2-Hydroxybenzyl alcohol

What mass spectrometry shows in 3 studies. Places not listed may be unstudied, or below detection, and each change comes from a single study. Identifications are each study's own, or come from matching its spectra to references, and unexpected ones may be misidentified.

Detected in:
- urine (Homo sapiens)	1 study
- root (Populus trichocarpa)	1 study

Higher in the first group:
- 8.0 mM vs 2.0 mM ammonium [xylem sap of greenhouse-grown Populus × canescens clone INRA 717-1B4 plants]: 1.8x (n=6)

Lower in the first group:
- nitrate vs ammonium, both at 8.0 mM [xylem sap of greenhouse-grown Populus × canescens clone INRA 717-1B4 plants]: 7.5x (n=6)
- 0.4 mM vs 2.0 mM ammonium [xylem sap of greenhouse-grown Populus × canescens clone INRA 717-1B4 plants]: 4.1x (n=6)
- 0.4 mM vs 2.0 mM nitrate [xylem sap of greenhouse-grown Populus × canescens clone INRA 717-1B4 plants]: 3.4x (n=5)
- 8.0 mM vs 2.0 mM nitrate [xylem sap of greenhouse-grown Populus × canescens clone INRA 717-1B4 plants]: 2.9x (n=6)